== TG 16:1_38:5 ==

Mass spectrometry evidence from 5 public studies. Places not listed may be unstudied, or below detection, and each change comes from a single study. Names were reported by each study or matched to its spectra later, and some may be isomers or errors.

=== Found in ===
• blood serum (Homo sapiens): 1 study
• blood plasma (Homo sapiens): 1 study
• breast cancer cell lines (Homo sapiens): 1 study
• EO771 cells (Mus musculus): 1 study
• blubber (Tursiops truncatus): 1 study

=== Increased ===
• palmitoleic acid (5 µM, 2 days) vs DMSO, in mouse EO771 breast cancer cells: 17-fold (n=3)